# Cer 18:0;O2/16:0;O

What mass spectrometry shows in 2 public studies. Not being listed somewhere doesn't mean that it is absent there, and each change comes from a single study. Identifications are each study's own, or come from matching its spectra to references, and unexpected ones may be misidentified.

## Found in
- gingiva (Homo sapiens): 1 study
- feces (Mus musculus): 1 study

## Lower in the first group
- human gingival tissue biopsies; periodontitis vs periodontally healthy: 1.5x (n=32)